Title: Pyruvic acid (entries 1 to 187 of 375)

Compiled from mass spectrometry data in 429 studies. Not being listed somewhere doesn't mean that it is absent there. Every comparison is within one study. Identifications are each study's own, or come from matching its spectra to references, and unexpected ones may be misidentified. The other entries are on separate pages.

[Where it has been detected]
blood plasma (Homo sapiens)	31 studies
blood serum (Mus musculus)	31 studies
blood serum (Homo sapiens)	25 studies
liver (Mus musculus)	21 studies
feces (Mus musculus)	19 studies
feces (Homo sapiens)	18 studies
urine (Homo sapiens)	9 studies
blood plasma (Mus musculus)	9 studies
cecal contents (Mus musculus)	7 studies
brain (Mus musculus)	6 studies
blood serum (Rattus norvegicus)	6 studies
saliva (Homo sapiens)	5 studies
colon contents (Mus musculus)	5 studies
heart (Mus musculus)	5 studies
cecal contents (Gallus gallus)	4 studies
gastrocnemius muscle (Mus musculus)	4 studies
longissimus dorsi muscle (Ovis aries)	4 studies
cultured cells (Staphylococcus aureus)	4 studies
head (Drosophila melanogaster)	3 studies
blood plasma (Rattus norvegicus)	3 studies
cultured cells (Salmonella enterica)	3 studies
root (Arabidopsis thaliana)	2 studies
milk (Bos taurus)	2 studies
larva (Danio rerio)	2 studies
cultured cells (Escherichia coli)	2 studies
blood serum (Gallus gallus)	2 studies
nasal lavage fluid (Homo sapiens)	2 studies
MDA-MB-231 cells (Homo sapiens)	2 studies
sputum (Homo sapiens)	2 studies
breast milk (Homo sapiens)	2 studies
cultured cells (Klebsiella pneumoniae)	2 studies
cultured cells (Komagataella phaffii)	2 studies
bone marrow-derived dendritic cells (Mus musculus)	2 studies
placenta (Mus musculus)	2 studies
RAW264.7 cells (Mus musculus)	2 studies
colon (Mus musculus)	2 studies
bone marrow-derived macrophages (Mus musculus)	2 studies
urine (Mus musculus)	2 studies
cerebral cortex (Mus musculus)	2 studies
immortalized bone marrow-derived macrophages (Mus musculus)	2 studies
quadriceps muscle (Mus musculus)	2 studies
blood serum (Ovis aries)	2 studies
esophagus (Rattus norvegicus)	2 studies
liver (Rattus norvegicus)	2 studies
cecal content (Rattus norvegicus)	2 studies
feces (Rattus norvegicus)	2 studies
cultured cells (Saccharomyces cerevisiae)	2 studies
cultured cells (Streptococcus pneumoniae)	2 studies
blood serum (Sus scrofa)	2 studies
bloodstream form (Trypanosoma brucei)	2 studies
whey (Acetobacter fabarum with Lactococcus lactis with Bos taurus)	1 study
whey (Acetobacter ghanensis with Lactococcus lactis with Bos taurus)	1 study
cultured cells (Acidithiobacillus ferrooxidans)	1 study
cultured cells (Aeromonas veronii)	1 study
skin (Ahaetulla prasina)	1 study
leaf (Amaranthus caudatus)	1 study
leaf (Amaranthus cruentus)	1 study
leaf (Amaranthus hypochondriacus)	1 study
larva (Anisakis simplex)	1 study
shoot (Arabidopsis thaliana)	1 study
seed (Arabidopsis thaliana)	1 study
leaf (Arabidopsis thaliana)	1 study
root (Arachis hypogaea)	1 study
shoot (Arachis hypogaea)	1 study
mycelium (Aspergillus fumigatus)	1 study
conidia (Aspergillus nidulans)	1 study
fruiting body (Auricularia heimuer)	1 study
taproot (Beta vulgaris)	1 study
brain (Bombus terrestris)	1 study
hemolymph (Bombus terrestris)	1 study
midgut (Bombyx mori)	1 study
jejunum (Bos grunniens)	1 study
jejunum (Bos grunniens with Escherichia coli)	1 study
jejunum (Bos grunniens with Escherichia coli with Pediococcus pentosaceus)	1 study
liver (Bos taurus)	1 study
jejunal contents (Bos taurus)	1 study
mammary gland (Bos taurus)	1 study
L4/young adult (Caenorhabditis elegans)	1 study
leaf (Camellia sinensis)	1 study
cultured cells (Candida albicans)	1 study
cultured cells (Candida glabrata)	1 study
blood serum (Canis lupus familiaris)	1 study
skin (Capra hircus)	1 study
rumen fluid (Capra hircus)	1 study
leaf (Chimonobambusa quadrangularis)	1 study
cultured cells (Chlamydomonas reinhardtii)	1 study
Vero cells (Chlorocebus aethiops)	1 study
sperm (Crassostrea gigas)	1 study
oocytes (Crassostrea gigas)	1 study
CHO cells (Cricetulus griseus)	1 study
needle (Cryptomeria fortunei)	1 study
leaf (Cucumis sativus)	1 study
root (Cucurbita pepo)	1 study
hindgut (Cyprinus carpio)	1 study
hindgut (Cyprinus carpio with Aeromonas hydrophila)	1 study
intestinal contents (Cyprinus carpio)	1 study
whole body (Drosophila melanogaster)	1 study
hemolymph (Drosophila melanogaster)	1 study
muscle (Drosophila melanogaster)	1 study
epidermis (Epinephelus fuscoguttatus x Epinephelus lanceolatus)	1 study
blood plasma (Equus caballus)	1 study
blood serum (Felis catus)	1 study
feces (Felis catus)	1 study
lung (Gallus gallus)	1 study
lung (Gallus gallus with Avian orthoavulavirus 1)	1 study
blood plasma (Gallus gallus)	1 study
blood plasma (Gallus gallus with Mycoplasma synoviae)	1 study
liver (Gallus gallus)	1 study
fruit peel (Garcinia mangostana)	1 study
trophozoites (Giardia duodenalis)	1 study
trophozoites (Giardia duodenalis with Giardia lamblia virus)	1 study
mycelium (Glomerella cingulata)	1 study
hypocotyl (Glycine max with Rhizoctonia solani)	1 study
seed (Glycine max)	1 study
HEK293 cells (Homo sapiens)	1 study
liver (Homo sapiens)	1 study
iPSC-derived cardiomyocytes (Homo sapiens)	1 study
HONE-1 cells (Homo sapiens)	1 study
T47D cells (Homo sapiens)	1 study
carotid atherosclerotic plaque (Homo sapiens)	1 study
NCI-H2452 cells (Homo sapiens)	1 study
H1792 cells (Homo sapiens)	1 study
colostrum (Homo sapiens)	1 study
U2OS cells (Homo sapiens)	1 study
engineered heart tissue (Homo sapiens)	1 study
diabetic foot ulcer (Homo sapiens with Staphylococcus aureus)	1 study
left atrial appendage (Homo sapiens)	1 study
monocytes (Homo sapiens)	1 study
synovial fluid (Homo sapiens)	1 study
thrombus (Homo sapiens)	1 study
tear fluid (Homo sapiens)	1 study
glioma cells (Homo sapiens)	1 study
pluripotent stem cells (Homo sapiens)	1 study
definitive endoderm (Homo sapiens)	1 study
kidney (Homo sapiens)	1 study
vitreous humor (Homo sapiens)	1 study
Hep3B cells (Homo sapiens)	1 study
SH-SY5Y cells (Homo sapiens)	1 study
A2780/DDP cells (Homo sapiens)	1 study
bronchial epithelial lining fluid (Homo sapiens)	1 study
Ramos cells (Homo sapiens)	1 study
B cells (Homo sapiens with Human gammaherpesvirus 4)	1 study
PC-3M cells (Homo sapiens)	1 study
ciPTEC cells (Homo sapiens)	1 study
Calu-3 cells (Homo sapiens)	1 study
skin (Homo sapiens)	1 study
HEK293T cells (Homo sapiens)	1 study
patient-derived xenograft tumor (Homo sapiens with Mus musculus)	1 study
breast tumor (Homo sapiens)	1 study
meconium (Homo sapiens)	1 study
THP-1 cells (Homo sapiens)	1 study
MIA PaCa-2 cells (Homo sapiens)	1 study
SCC13 cells (Homo sapiens)	1 study
semen (Homo sapiens)	1 study
MCF-7 cells (Homo sapiens)	1 study
HSC-3 cells (Homo sapiens)	1 study
ciPTEC-14.4 cells (Homo sapiens)	1 study
glioblastoma xenograft (Homo sapiens with Mus musculus)	1 study
nasal mucus (Homo sapiens)	1 study
neuroepithelial stem cells (Homo sapiens)	1 study
H9 embryonic stem cells (Homo sapiens)	1 study
ascending aorta (Homo sapiens)	1 study
colorectum (Homo sapiens)	1 study
OVCAR-8 cells (Homo sapiens)	1 study
786-O cells (Homo sapiens)	1 study
follicular fluid (Homo sapiens)	1 study
pancreas (Homo sapiens)	1 study
Panc 10.05 cells (Homo sapiens)	1 study
HepG2 cells (Homo sapiens)	1 study
leaf (Hordeum vulgare)	1 study
grain (Hordeum vulgare)	1 study
ISE6 cells (Ixodes scapularis)	1 study
ISE6 cells (Ixodes scapularis with Anaplasma phagocytophilum)	1 study
ISE6 cells (Ixodes scapularis with Borrelia burgdorferi)	1 study
ISE6 cells (Ixodes scapularis with Rickettsia buchneri)	1 study
cultured cells (Lactiplantibacillus plantarum)	1 study
fermented milk (Lactococcus lactis with Bos taurus)	1 study
whey (Lactococcus lactis with Bos taurus)	1 study
promastigotes (Leishmania donovani)	1 study
anterior insular cortex (Macaca fascicularis)	1 study
parietal cortex (Macaca fascicularis)	1 study
primary visual cortex (Macaca fascicularis)	1 study
colon (Macaca fascicularis)	1 study
hepatopancreas (Macrobrachium nipponense)	1 study
seed (Medicago truncatula)	1 study
blood serum (Moschus berezovskii)	1 study
enthesis interstitial fluid (Mus musculus)	1 study